Title: 3-Methylhistamine

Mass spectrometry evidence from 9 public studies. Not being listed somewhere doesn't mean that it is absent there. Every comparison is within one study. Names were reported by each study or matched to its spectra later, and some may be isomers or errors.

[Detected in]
• feces (Mus musculus); 3 studies
• urine (Homo sapiens); 2 studies
• feces (Gallus gallus); 1 study
• anterior insular cortex (Macaca fascicularis); 1 study
• parietal cortex (Macaca fascicularis); 1 study
• primary visual cortex (Macaca fascicularis); 1 study
• colon (Macaca fascicularis); 1 study
• frontal lobe (Mus musculus); 1 study
• hippocampus (Mus musculus); 1 study
• feces (Mus musculus with Limosilactobacillus fermentum); 1 study

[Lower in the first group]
• DSS-induced colitis vs untreated control [feces of adult C57BL/6J mice]: 2x (n=8)

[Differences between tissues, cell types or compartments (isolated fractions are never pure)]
• anterior insular cortex vs parietal cortex [cerebral cortex of adult crab-eating macaques]: 1.7x higher (n=5)